# Polar metabolites of human conditionally immortalized proximal tubule epithelial cells (ciPTEC) in cystinosis models

Conditionally immortalized proximal tubule epithelial cells (ciPTEC) were derived from urine, immortalized with a temperature-sensitive SV40 large T antigen and hTERT, expanded at 33 °C, and then matured for a week at 37 °C. The material combines a healthy-donor line, an isogenic CRISPR knockout of CTNS (the lysosomal cystine transporter lost in nephropathic cystinosis), and a line from a cystinosis patient. Some cells were treated with cysteamine, which depletes lysosomal cystine, with bicalutamide, an antiandrogen that promotes autophagy and TFEB-driven lysosomal exocytosis, or with both. After a wash in ice-cold PBS, polar metabolites were extracted in methanol/acetonitrile/water and measured by targeted HILIC LC-MS.

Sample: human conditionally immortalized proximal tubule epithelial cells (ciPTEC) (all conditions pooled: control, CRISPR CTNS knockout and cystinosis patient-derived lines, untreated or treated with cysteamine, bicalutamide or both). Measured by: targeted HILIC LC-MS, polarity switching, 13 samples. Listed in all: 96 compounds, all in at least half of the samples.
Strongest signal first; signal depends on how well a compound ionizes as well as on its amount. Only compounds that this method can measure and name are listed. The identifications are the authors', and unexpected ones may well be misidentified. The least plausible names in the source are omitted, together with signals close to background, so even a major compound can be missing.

1. Methylnicotinamide
2. Proline
3. Glutamine
4. Glutamic acid
5. Choline
6. Citric acid
7. Carnitine
8. Arginine
9. Creatine
10. Lactic acid
11. Betaine
12. Isoleucine
13. Threonine
14. beta-Alanine
15. Valine
16. Malic acid
17. Phenylalanine
18. Tyrosine
19. Glutathione
20. Leucine
21. 2-Oxoglutaric acid
22. CAR 2:0
23. Histidine  detected in 7 of 13
24. Methionine
25. Aspartic acid
26. Creatinine
27. Lysine
28. NAD+
29. UDP-N-acetylglucosamine
30. Tryptophan
31. Glucose
32. Dihydroxyacetone phosphate
33. cis-Aconitic acid
34. Glyceraldehyde 3-phosphate
35. Ornithine
36. Cystine
37. NADH
38. CAR 3:0
39. Citrulline
40. 2-Phosphoglyceric acid
41. S-Adenosylhomocysteine
42. Glycerol
43. S-Adenosylmethionine
44. Glycerol 3-phosphate
45. Glycine
46. Nicotinamide
47. Ophthalmic acid
48. Adenosine
49. Fructose 1,6-bisphosphate
50. CAR 4:0
51. Serine
52. Glucose 6-phosphate
53. ADMA
54. Hypoxanthine
55. Ketoleucine
56. Ribulose 5-phosphate
57. Succinic acid
58. Phosphoenolpyruvic acid
59. Erythrose 4-phosphate
60. Pyruvic acid
61. Cytidine
62. AMP
63. Hexose phosphate
64. N-Acetylglucosamine 6-phosphate
65. Asparagine
66. Cysteine
67. NADPH
68. 6-Phosphogluconic acid
69. CAR 18:1
70. CAR 16:0
71. FAD
72. N-Acetylglucosamine
73. Dimethyllysine
74. Inosine
75. Glutathione disulfide  detected in 12 of 13
76. Folic acid  detected in 7 of 13
77. Carbamoylaspartic acid
78. NADP+
79. CAR 18:0  detected in 12 of 13
80. Acetyl-CoA
81. Sedoheptulose 7-phosphate
82. Argininosuccinic acid  detected in 7 of 13
83. UMP
84. N-Monomethylarginine
85. N-Acetylglutamic acid  detected in 7 of 13
86. Dihydroorotic acid
87. CAR 14:0
88. Orotic acid
89. Deoxyuridine
90. Thymidine
91. CAR 6:0
92. Guanosine  detected in 12 of 13
93. GMP  detected in 11 of 13
94. IMP  detected in 7 of 13
95. cAMP  detected in 7 of 13
96. Guanine  detected in 7 of 13

1-Methylnicotinamide, the product of nicotinamide N-methyltransferase, and proline give the strongest signals, followed by glutamine, glutamate and choline. The profile pools healthy, knockout and patient-derived cells across all treatments. The replicates are repeat cultures of three cell lines from only two donors, since the knockout was made from the healthy-donor line.